## Primary metabolites in oat groats grown without applied nitrogen (ADAS Rosemaund, 2014)

Dehulled grains (groats) of four UK winter oat cultivars (Balado, Gerald, Mascani and Tardis) were collected from a field trial at ADAS Rosemaund, Herefordshire, where plots received no nitrogen fertiliser. The soil supplied only a small residual amount of nitrogen. Groat flour was extracted in aqueous methanol, derivatised and analysed by GC-MS, which mainly captures small polar compounds such as sugars, amino acids and organic acids. Samples from the four cultivars are pooled here.

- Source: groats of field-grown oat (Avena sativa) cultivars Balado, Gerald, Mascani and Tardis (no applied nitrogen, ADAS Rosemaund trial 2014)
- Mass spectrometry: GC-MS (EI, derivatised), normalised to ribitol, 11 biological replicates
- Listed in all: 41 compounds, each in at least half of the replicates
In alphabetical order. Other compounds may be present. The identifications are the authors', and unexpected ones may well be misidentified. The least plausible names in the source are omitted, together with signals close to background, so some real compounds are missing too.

compound	detected in
Allantoin	11/11
Asparagine	11/11
Aspartic acid	11/11
Caffeic acid	11/11
Citric acid	11/11
Ethanolamine	11/11
Fructose	11/11
Fumaric acid	11/11
GABA	11/11
Galactose	11/11
Galactosylglycerol	11/11
Gluconic acid	11/11
Glucose	11/11
Glutamic acid	11/11
Glyceric acid	11/11
Glycerol	11/11
Glycerol 3-phosphate	11/11
Glycine	11/11
Histidine	10/11
Homoserine	10/11
Inositol	11/11
Isoleucine	11/11
Leucine	11/11
Lysine	11/11
Malic acid	11/11
Methionine	11/11
Palmitic acid	11/11
Phenylalanine	11/11
Phosphate	11/11
Pipecolic acid	11/11
Proline	11/11
Pyroglutamic acid	11/11
Quinic acid	11/11
Serine	11/11
Succinic acid	11/11
Sucrose	11/11
Threonic acid	11/11
Threonine	11/11
Tryptophan	11/11
Tyrosine	11/11
Valine	11/11

The list covers the expected core of grain primary metabolism: sucrose, glucose and fructose, protein amino acids, TCA-cycle acids such as citrate, malate, succinate and fumarate, and glycerol-based compounds including galactosylglycerol, the deacylated backbone of plastid galactolipids. Allantoin, a purine breakdown product that plants use to store and move nitrogen, was also detected.